# 2-Phenylethanol

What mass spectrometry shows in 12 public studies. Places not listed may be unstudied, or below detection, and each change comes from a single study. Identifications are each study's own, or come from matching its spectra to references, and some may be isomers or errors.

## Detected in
• wine (Vitis vinifera with Saccharomyces cerevisiae) [2 studies]
• feces (Ailuropoda melanoleuca) [1 study]
• cultured cells (Candida glabrata) [1 study]
• fruit (Cucumis melo) [1 study]
• feces (Homo sapiens) [1 study]
• bud (Lycium barbarum) [1 study]
• leaf (Piper sarmentosum) [1 study]
• flower (Piper sarmentosum) [1 study]
• fruit (Piper sarmentosum) [1 study]
• stem (Piper sarmentosum) [1 study]
• wine (Vitis vinifera with Saccharomyces cerevisiae with Torulaspora delbrueckii with Lachancea thermotolerans with Pichia kluyveri with Metschnikowia pulcherrima with Starmerella bacillaris with Kazachstania aerobia) [1 study]
• leaf (Zea mays) [1 study]
• salt marsh sediment (microbial community) [1 study]

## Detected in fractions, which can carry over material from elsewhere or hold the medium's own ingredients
• cultured cells, headspace volatiles (Klebsiella pneumoniae) [1 study]

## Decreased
• 48 h re-watering vs 96 h PEG-6000 osmotic stress, in leaves of Zea mays B73 seedlings: 1.5x (n=3)
• deficit irrigation vs full irrigation of Merlot vines, in wine microvinified from Vitis vinifera cv. Merlot grapes: 3.6x (n=7)